TG 20:4_38:3

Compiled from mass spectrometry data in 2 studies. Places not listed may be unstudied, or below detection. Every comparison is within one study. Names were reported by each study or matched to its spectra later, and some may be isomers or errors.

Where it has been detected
breast cancer cell lines (Homo sapiens)	1 study
EO771 cells (Mus musculus)	1 study

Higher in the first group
palmitoleic acid (5 µM, 2 days) vs DMSO, in mouse EO771 breast cancer cells: 2.4x (n=3)